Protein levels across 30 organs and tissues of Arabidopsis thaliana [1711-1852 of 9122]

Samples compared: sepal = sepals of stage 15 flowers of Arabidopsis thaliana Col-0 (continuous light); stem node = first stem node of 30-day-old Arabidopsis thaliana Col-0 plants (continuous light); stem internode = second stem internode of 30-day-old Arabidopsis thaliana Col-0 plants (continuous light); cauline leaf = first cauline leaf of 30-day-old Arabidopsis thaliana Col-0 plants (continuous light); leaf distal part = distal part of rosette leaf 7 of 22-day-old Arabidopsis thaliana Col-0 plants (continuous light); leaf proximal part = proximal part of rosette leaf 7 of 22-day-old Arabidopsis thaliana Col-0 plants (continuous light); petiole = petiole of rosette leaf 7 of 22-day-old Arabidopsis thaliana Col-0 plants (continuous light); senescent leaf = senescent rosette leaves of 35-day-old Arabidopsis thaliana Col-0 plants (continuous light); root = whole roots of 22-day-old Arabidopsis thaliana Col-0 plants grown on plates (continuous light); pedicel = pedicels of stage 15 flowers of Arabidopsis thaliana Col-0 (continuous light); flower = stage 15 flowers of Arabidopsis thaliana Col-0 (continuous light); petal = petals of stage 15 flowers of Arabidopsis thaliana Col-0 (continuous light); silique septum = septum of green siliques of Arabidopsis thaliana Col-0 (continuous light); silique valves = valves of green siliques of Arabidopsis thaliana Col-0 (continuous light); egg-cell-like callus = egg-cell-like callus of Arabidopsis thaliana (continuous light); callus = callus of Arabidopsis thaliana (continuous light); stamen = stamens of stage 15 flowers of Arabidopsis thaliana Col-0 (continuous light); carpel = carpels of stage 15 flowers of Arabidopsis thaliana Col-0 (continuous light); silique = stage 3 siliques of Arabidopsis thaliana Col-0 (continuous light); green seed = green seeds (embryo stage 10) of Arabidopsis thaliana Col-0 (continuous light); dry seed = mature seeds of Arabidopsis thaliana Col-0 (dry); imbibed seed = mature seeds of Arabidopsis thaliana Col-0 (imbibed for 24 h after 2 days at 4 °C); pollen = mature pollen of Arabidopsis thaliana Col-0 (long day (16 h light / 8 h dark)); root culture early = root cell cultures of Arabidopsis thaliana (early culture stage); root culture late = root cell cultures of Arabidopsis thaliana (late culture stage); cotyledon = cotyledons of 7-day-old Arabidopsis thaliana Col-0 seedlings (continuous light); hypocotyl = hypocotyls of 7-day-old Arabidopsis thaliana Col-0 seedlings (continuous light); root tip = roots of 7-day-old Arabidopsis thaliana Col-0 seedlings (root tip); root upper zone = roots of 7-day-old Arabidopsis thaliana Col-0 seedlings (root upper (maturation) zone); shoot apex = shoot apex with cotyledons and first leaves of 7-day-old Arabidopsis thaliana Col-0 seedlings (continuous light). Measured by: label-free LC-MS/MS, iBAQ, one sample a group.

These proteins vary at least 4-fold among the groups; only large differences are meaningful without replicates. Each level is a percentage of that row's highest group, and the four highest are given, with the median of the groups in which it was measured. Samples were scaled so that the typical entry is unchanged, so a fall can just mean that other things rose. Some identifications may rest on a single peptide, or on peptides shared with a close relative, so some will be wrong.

Symbol	Protein	Levels
At5g07330	(thale cress) hypothetical protein	dry seed (100), imbibed seed (88), green seed (5), hypocotyl (<1), median of 19 (<1)
APXT	L-ascorbate peroxidase T, chloroplastic	silique valves (100), sepal (80), cauline leaf (77), cotyledon (74), median of 30 (23)
RPS6	Small ribosomal subunit protein bS6c	cotyledon (100), shoot apex (97), leaf distal part (76), cauline leaf (73), median of 30 (9)
At1g51840	Malectin-like domain-containing protein	green seed (100), root (30), root upper zone (24), root culture early (20), median of 25 (3)
At2g25770	Polyketide cyclase/dehydrase and lipid transport superfamily protein	imbibed seed (100), dry seed (71), green seed (30), pollen (3), median of 30 (<1)
JAL20	Jacalin-related lectin 20	root tip (100), root upper zone (60), root (42), callus (25), median of 30 (<1)
VEP1	3-oxo-Delta(4,5)-steroid 5-beta-reductase	imbibed seed (100), silique valves (81), dry seed (70), senescent leaf (67), median of 30 (35)
DRT101	Phosphoacetylglucosamine mutase	leaf distal part (100), cotyledon (82), petiole (67), cauline leaf (38), median of 30 (6)
DMP2	Protein DMP2	petal (100), silique septum (91), dry seed (84), imbibed seed (60), median of 30 (9)
At3g24510	Defensin-like protein 259	silique septum (100), silique (15), carpel (4), green seed (2), median of 15 (<1)
ALDH10A8	Aminoaldehyde dehydrogenase ALDH10A8, chloroplastic	stem internode (100), senescent leaf (96), silique septum (94), leaf proximal part (90), median of 30 (54)
RPL17A	Large ribosomal subunit protein uL22z	pollen (100), green seed (25), root upper zone (24), root culture early (24), median of 30 (10)
RPS12A	Small ribosomal subunit protein eS12z	pollen (100), shoot apex (60), cotyledon (47), leaf proximal part (45), median of 30 (25)
VTC4	Inositol-phosphate phosphatase	egg-cell-like callus (100), pollen (49), cotyledon (42), leaf distal part (32), median of 30 (18)
At2g19940	Probable N-acetyl-gamma-glutamyl-phosphate reductase, chloroplastic	cauline leaf (100), cotyledon (81), leaf proximal part (76), senescent leaf (74), median of 30 (44)
CHS	Chalcone synthase	root tip (100), silique (97), petal (86), root upper zone (70), median of 30 (5)
SCPL51	Serine carboxypeptidase-like 51	sepal (100), silique valves (76), petal (63), stamen (47), median of 29 (6)
GRXS12	Monothiol glutaredoxin-S12, chloroplastic	cauline leaf (100), senescent leaf (85), cotyledon (83), silique septum (81), median of 30 (37)
FAP1	Fatty-acid-binding protein 1	dry seed (100), imbibed seed (76), green seed (50), cauline leaf (47), median of 30 (24)
GRF1	14-3-3-like protein GF14 chi	pollen (100), leaf distal part (68), leaf proximal part (64), petiole (60), median of 30 (36)
PRA1B4	PRA1 family protein B4	pollen (100), dry seed (55), imbibed seed (48), green seed (41), median of 30 (11)
At3g62790	NADH dehydrogenase [ubiquinone] iron-sulfur protein 5-B	pollen (100), silique valves (37), carpel (33), pedicel (32), median of 30 (6)
At4g32790	Exostosin GT47 domain-containing protein	dry seed (100), green seed (42), imbibed seed (36), cauline leaf (<1), median of 29 (<1)
At5g55135	Uncharacterized protein	dry seed (100), imbibed seed (92), hypocotyl (<1), stamen (<1), median of 11 (<1)
CLPP6	ATP-dependent Clp protease proteolytic subunit 6, chloroplastic	leaf proximal part (100), cauline leaf (65), cotyledon (65), leaf distal part (52), median of 30 (15)
HDT4	Histone deacetylase HDT4	root culture early (100), root tip (36), root culture late (27), root upper zone (26), median of 30 (4)
At5g64250	Uncharacterized protein	imbibed seed (100), dry seed (78), callus (45), silique valves (39), median of 30 (14)
OBAP2C	Oil body-associated protein 2C	dry seed (100), imbibed seed (96), green seed (16), hypocotyl (<1), median of 19 (<1)
DGK5	Diacylglycerol kinase 5	pollen (100), stamen (20), root culture early (10), root culture late (7), median of 30 (3)
NSF	Vesicle-fusing ATPase	pollen (100), stem internode (49), stamen (41), stem node (39), median of 30 (24)
UVR8	Ultraviolet-B receptor UVR8	dry seed (100), imbibed seed (88), petal (46), pedicel (45), median of 30 (22)
EXLB1	Expansin-like B1	silique septum (100), senescent leaf (63), cauline leaf (43), leaf proximal part (24), median of 27 (4)
LTA3	Dihydrolipoyllysine-residue acetyltransferase component 1 of pyruvate dehydrogenase complex, mitochondrial	pollen (100), root upper zone (48), senescent leaf (44), root (40), median of 30 (26)
TRX4	Thioredoxin H4	pollen (100), root culture early (82), root culture late (50), imbibed seed (44), median of 30 (8)
ADK2	Adenosine kinase 2	pollen (100), stem node (88), stem internode (83), root tip (69), median of 30 (36)
ACA2	Calcium-transporting ATPase 2, plasma membrane-type	pollen (100), stamen (19), flower (9), carpel (6), median of 30 (5)
BCCP1	Biotin carboxyl carrier protein of acetyl-CoA carboxylase 1, chloroplastic	green seed (100), cotyledon (69), stem internode (49), shoot apex (48), median of 30 (31)
AGT2	Alanine--glyoxylate aminotransferase 2 homolog 1, mitochondrial	imbibed seed (100), dry seed (82), green seed (72), root tip (69), median of 30 (32)
At2g44920	Thylakoid lumenal 15 kDa protein 1, chloroplastic	cotyledon (100), cauline leaf (91), silique valves (87), leaf proximal part (68), median of 29 (17)
TIP1-3	Aquaporin TIP1-3	callus (100), root upper zone (24), imbibed seed (16), root tip (13), median of 11 (5)
DIM	Delta(24)-sterol reductase	root tip (100), petal (89), shoot apex (75), stamen (75), median of 30 (50)
ACBP4	Acyl-CoA-binding domain-containing protein 4	pollen (100), stamen (27), stem node (23), green seed (23), median of 30 (15)
HEXO3	Beta-hexosaminidase 3	silique valves (100), imbibed seed (66), dry seed (62), sepal (56), median of 30 (18)
HSP70-2	Heat shock 70 kDa protein 2	imbibed seed (100), root culture early (94), green seed (69), dry seed (66), median of 30 (20)
At2g35605	(thale cress) hypothetical protein	root culture early (100), egg-cell-like callus (100), dry seed (77), root culture late (77), median of 30 (14)
At3g03270	(thale cress) hypothetical protein	silique septum (100), callus (97), green seed (80), stem internode (45), median of 30 (19)
At3g05600	soluble epoxide hydrolase	imbibed seed (100), petal (92), dry seed (92), green seed (89), median of 30 (5)
SAL1	3'(2'),5'-bisphosphate nucleotidase 1	silique septum (100), hypocotyl (98), senescent leaf (78), leaf proximal part (62), median of 30 (30)
AT5G47350		silique (100), green seed (12), imbibed seed (7), dry seed (6), median of 23 (<1)
UPP	Uracil phosphoribosyltransferase, chloroplastic	cotyledon (100), leaf proximal part (78), shoot apex (71), leaf distal part (56), median of 30 (27)
FMOGS-OX3	Flavin-containing monooxygenase FMO GS-OX3	silique septum (100), petiole (34), hypocotyl (30), stem node (24), median of 30 (<1)
ndhU	NAD(P)H-quinone oxidoreductase subunit U, chloroplastic	cotyledon (100), cauline leaf (84), leaf distal part (49), leaf proximal part (47), median of 28 (3)
RTNLB6	Reticulon-like protein B6	pollen (100), stamen (11), root (7), stem internode (5), median of 29 (3)
ALDH6B2	Methylmalonate-semialdehyde dehydrogenase [acylating], mitochondrial	dry seed (100), imbibed seed (84), green seed (66), silique septum (64), median of 30 (37)
CYP89A9	Cytochrome P450 89A9	silique valves (100), silique septum (67), sepal (64), senescent leaf (36), median of 30 (1)
PIFI	Protein POST-ILLUMINATION CHLOROPHYLL FLUORESCENCE INCREASE, chloroplastic	cotyledon (100), leaf distal part (83), cauline leaf (79), leaf proximal part (71), median of 25 (8)
TIM13	Mitochondrial import inner membrane translocase subunit TIM13	pollen (100), dry seed (78), silique septum (64), pedicel (42), median of 30 (15)
GGT1	Glutathione hydrolase 1	senescent leaf (100), cauline leaf (47), leaf proximal part (40), sepal (26), median of 30 (5)
GDPDL7	Glycerophosphodiester phosphodiesterase GDPDL7	pollen (100), stamen (19), flower (4), petal (2), median of 26 (<1)
ACT11	Actin-11	pollen (100), stamen (26), petal (21), flower (13), median of 30 (5)
EXPA3	Expansin-A3	hypocotyl (100), petiole (56), petal (55), pedicel (29), median of 29 (6)
BGAL3	Beta-galactosidase 3	dry seed (100), imbibed seed (99), green seed (27), stem internode (6), median of 30 (2)
PFP-ALPHA2	Pyrophosphate--fructose 6-phosphate 1-phosphotransferase subunit alpha 2	green seed (100), stem internode (67), root tip (57), petal (56), median of 30 (31)
At2g42230	TBCC domain-containing protein 1	imbibed seed (100), pollen (67), dry seed (28), stamen (12), median of 30 (2)
RPL34A	Large ribosomal subunit protein eL34z	root upper zone (100), hypocotyl (93), shoot apex (81), root tip (72), median of 30 (49)
BAN	Anthocyanidin reductase	green seed (100), silique (89), imbibed seed (14), dry seed (12), median of 30 (<1)
GLX2-2	Hydroxyacylglutathione hydrolase cytoplasmic	senescent leaf (100), dry seed (76), stem node (73), stem internode (72), median of 30 (39)
CYTB5-D	Cytochrome B5 isoform D	silique valves (100), senescent leaf (94), petiole (91), stem node (74), median of 30 (58)
CGS1	Cystathionine gamma-synthase 1, chloroplastic	hypocotyl (100), cotyledon (76), leaf distal part (56), root culture early (52), median of 30 (19)
GDPD5	Glycerophosphodiester phosphodiesterase GDPD5	pollen (100), silique septum (85), green seed (79), silique valves (71), median of 30 (15)
At4g10603	Putative defensin-like protein 169	pollen (100), stamen (27), flower (2), petal (1), median of 10 (<1)
B''DELTA	Probable serine/threonine protein phosphatase 2A regulatory subunit B''delta	pollen (100), stamen (16), petal (4), flower (4), median of 30 (2)
MBF1B	Multiprotein-bridging factor 1b	dry seed (100), imbibed seed (41), pollen (21), green seed (21), median of 30 (7)
TIF3K1	Eukaryotic translation initiation factor 3 subunit K	pollen (100), root culture early (72), imbibed seed (70), shoot apex (70), median of 30 (43)
NHL1	NDR1/HIN1-like protein 1	silique septum (100), silique valves (66), cauline leaf (30), sepal (29), median of 28 (9)
SPR1	Protein SPIRAL1	stem internode (100), stem node (91), pedicel (82), cotyledon (70), median of 30 (38)
CYB	Transmembrane emp24 domain-containing protein p24delta4	pollen (100), dry seed (53), green seed (35), stamen (31), median of 30 (10)
ROSY1	MD-2-related lipid-recognition protein ROSY1	root (100), root upper zone (90), root tip (19), callus (11), median of 25 (<1)
AMY1	Alpha-amylase 1	silique septum (100), imbibed seed (75), silique valves (71), dry seed (70), median of 30 (1)
RPS9C	Small ribosomal subunit protein uS4y	pollen (100), dry seed (85), imbibed seed (54), root culture late (47), median of 29 (6)
CBF5	H/ACA ribonucleoprotein complex subunit 4	root culture early (100), callus (99), root culture late (78), egg-cell-like callus (69), median of 30 (18)
CHR12	Probable ATP-dependent DNA helicase CHR12	dry seed (100), root culture late (4), egg-cell-like callus (3), root culture early (3), median of 30 (1)
PDIL5-3	Protein disulfide-isomerase 5-3	pollen (100), stamen (14), leaf distal part (12), shoot apex (12), median of 30 (4)
ECA1	Calcium-transporting ATPase 1, endoplasmic reticulum-type	pollen (100), stamen (35), green seed (34), root tip (29), median of 30 (16)
SKU5	Monocopper oxidase-like protein SKU5	cauline leaf (100), stem internode (82), leaf proximal part (81), silique valves (74), median of 30 (37)
At5g38980	At5g38980	pedicel (100), stem internode (62), leaf proximal part (55), stem node (43), median of 22 (9)
HOP2	Hsp70-Hsp90 organizing protein 2	root culture early (100), imbibed seed (61), egg-cell-like callus (60), root culture late (56), median of 30 (28)
GSH2	Glutathione synthetase, chloroplastic	senescent leaf (100), leaf proximal part (68), silique septum (63), cotyledon (62), median of 30 (34)
CYP83B1	Cytochrome P450 83B1	egg-cell-like callus (100), root (52), root culture late (46), petiole (46), median of 30 (16)
At5g63680	Pyruvate kinase	pollen (100), root (53), root culture early (52), root upper zone (51), median of 30 (32)
CALS5	Callose synthase 5	pollen (100), stamen (16), flower (4), petal (3), median of 30 (<1)
HAC1	Protein HIGH ARSENIC CONTENT 1, mitochondrial	root (100), root tip (99), root upper zone (74), hypocotyl (14), median of 30 (<1)
NQR	NADPH:quinone oxidoreductase	senescent leaf (100), root culture late (59), silique septum (48), cauline leaf (42), median of 30 (15)
RPL18B	Large ribosomal subunit protein eL18y	pollen (100), root culture early (52), shoot apex (52), root upper zone (50), median of 30 (35)
At2g39080	Uncharacterized protein At2g39080	cotyledon (100), leaf distal part (61), cauline leaf (59), shoot apex (58), median of 30 (19)
LSM2	Sm-like protein LSM2	egg-cell-like callus (100), root culture late (47), dry seed (38), root culture early (37), median of 30 (21)
WIN1	Acetylornithine aminotransferase, chloroplastic/mitochondrial	cotyledon (100), leaf proximal part (82), leaf distal part (81), cauline leaf (62), median of 30 (35)
At5g21105	L-ascorbate oxidase	callus (100), silique septum (87), root culture late (75), egg-cell-like callus (52), median of 30 (18)
At2g39960	Signal peptidase complex subunit 2	pollen (100), green seed (42), dry seed (32), stamen (32), median of 30 (17)
CCD4	Probable carotenoid cleavage dioxygenase 4, chloroplastic	cauline leaf (100), silique valves (54), leaf proximal part (34), cotyledon (33), median of 30 (5)
CCB1	Protein COFACTOR ASSEMBLY OF COMPLEX C SUBUNIT B CCB1, chloroplastic	cotyledon (100), cauline leaf (74), leaf proximal part (65), leaf distal part (64), median of 29 (14)
CER2	Protein ECERIFERUM 2	pedicel (100), petal (98), cotyledon (47), sepal (44), median of 30 (19)
SEOA	Protein SIEVE ELEMENT OCCLUSION A	silique septum (100), stem internode (80), stem node (73), pedicel (37), median of 30 (10)
F3H	Naringenin,2-oxoglutarate 3-dioxygenase	petal (100), root tip (72), silique (70), green seed (65), median of 30 (7)
CHI1	Chalcone--flavanone isomerase 1	root upper zone (100), root (66), green seed (63), dry seed (54), median of 30 (18)
XTH11	Probable xyloglucan endotransglucosylase/hydrolase protein 11	imbibed seed (100), callus (100), dry seed (94), green seed (56), median of 29 (1)
CCT5	T-complex protein 1 subunit epsilon	pollen (100), egg-cell-like callus (69), root tip (67), callus (47), median of 30 (33)
At4g24130	(thale cress) hypothetical protein	petal (100), sepal (85), green seed (62), stamen (50), median of 30 (7)
MIRO2	Mitochondrial Rho GTPase 2	pollen (100), stamen (20), silique septum (12), petal (8), median of 30 (4)
At3g18410	NADH dehydrogenase [ubiquinone] 1 beta subcomplex subunit 10-B	pollen (100), dry seed (58), pedicel (46), silique valves (46), median of 30 (12)
OTC	Ornithine transcarbamylase, chloroplastic	root culture late (100), cauline leaf (80), cotyledon (57), callus (57), median of 30 (35)
At4g18970	GDSL esterase/lipase At4g18970	sepal (100), silique septum (84), silique (53), carpel (35), median of 28 (6)
LIR1	Light-regulated protein 1, chloroplastic	cauline leaf (100), leaf proximal part (96), leaf distal part (94), cotyledon (88), median of 27 (14)
GRF3	14-3-3-like protein GF14 psi	pollen (100), callus (53), leaf distal part (51), petiole (49), median of 30 (33)
PME16	Probable pectinesterase/pectinesterase inhibitor 16	green seed (100), stem internode (34), stem node (28), silique valves (17), median of 29 (<1)
At1g41830	AT1G41830 protein	silique septum (100), dry seed (67), stem internode (66), leaf proximal part (62), median of 30 (29)
At4g22670	FAM10 family protein At4g22670	dry seed (100), imbibed seed (87), green seed (83), silique (56), median of 30 (37)
DHAD	Dihydroxy-acid dehydratase, chloroplastic	cotyledon (100), shoot apex (81), leaf distal part (72), dry seed (72), median of 30 (47)
LQY1	Protein disulfide-isomerase LQY1, chloroplastic	cotyledon (100), leaf proximal part (89), cauline leaf (89), leaf distal part (51), median of 27 (13)
LTL1	GDSL esterase/lipase LTL1	sepal (100), petal (98), silique (66), silique septum (66), median of 29 (23)
AT5G46990		pollen (100), stamen (4), silique septum (<1), flower (<1), median of 19 (<1)
At3g58140	Phenylalanine--tRNA ligase, chloroplastic/mitochondrial	cotyledon (100), cauline leaf (64), shoot apex (56), leaf proximal part (49), median of 30 (16)
At2g31490	At2g31490	pollen (100), stamen (32), sepal (30), silique valves (26), median of 30 (16)
ndhK	NAD(P)H-quinone oxidoreductase subunit K, chloroplastic	cotyledon (100), cauline leaf (83), leaf proximal part (71), shoot apex (60), median of 26 (6)
At1g09500	AT1G09500 protein	imbibed seed (100), dry seed (64), green seed (30), sepal (17), median of 29 (<1)
At1g12570	At1g12570	silique valves (100), petal (79), pedicel (77), sepal (59), median of 28 (2)
At4g25580	CAP160 protein	imbibed seed (100), dry seed (96), green seed (<1), stem node (<1), median of 26 (<1)
TIM9	Mitochondrial import inner membrane translocase subunit TIM9	pollen (100), dry seed (43), silique (36), pedicel (31), median of 30 (12)
rpl23-A	Large ribosomal subunit protein uL23cz/uL23cy	leaf proximal part (100), shoot apex (85), cotyledon (76), leaf distal part (65), median of 29 (8)
NIT4	Bifunctional nitrilase/nitrile hydratase NIT4	silique valves (100), sepal (50), silique septum (43), imbibed seed (41), median of 30 (4)
At1g77710	Ubiquitin-fold modifier 1	imbibed seed (100), dry seed (77), pollen (72), green seed (58), median of 30 (34)
At4g10300	(S)-ureidoglycine aminohydrolase cupin domain-containing protein	cotyledon (100), cauline leaf (71), leaf proximal part (70), leaf distal part (66), median of 30 (12)
At5g19110	Eukaryotic aspartyl protease family protein	callus (100), root tip (15), dry seed (10), root (10), median of 28 (<1)
ndhI	NAD(P)H-quinone oxidoreductase subunit I, chloroplastic	cotyledon (100), cauline leaf (93), leaf proximal part (62), leaf distal part (55), median of 27 (3)
PIP2-4	Probable aquaporin PIP2-4	silique valves (100), petiole (86), root (74), stem internode (74), median of 30 (31)
ATTI3	Defensin-like protein 194	pollen (100), senescent leaf (88), stamen (74), silique (49), median of 24 (21)
NDB4	External alternative NAD(P)H-ubiquinone oxidoreductase B4, mitochondrial	root culture early (100), root culture late (37), callus (19), egg-cell-like callus (12), median of 29 (<1)
At1g49740	(thale cress) hypothetical protein	silique septum (100), silique valves (58), dry seed (50), pollen (49), median of 30 (11)
TIF3E1	Eukaryotic translation initiation factor 3 subunit E	pollen (100), egg-cell-like callus (77), root culture late (54), imbibed seed (54), median of 30 (33)
CSY5	Citrate synthase 5, mitochondrial	pollen (100), stamen (16), imbibed seed (5), petal (3), median of 28 (<1)
LRX5	Leucine-rich repeat extensin-like protein 5	silique septum (100), silique valves (64), pedicel (60), callus (48), median of 30 (23)
UGD4	UDP-glucose 6-dehydrogenase 4	pollen (100), stamen (38), root tip (37), stem internode (27), median of 30 (12)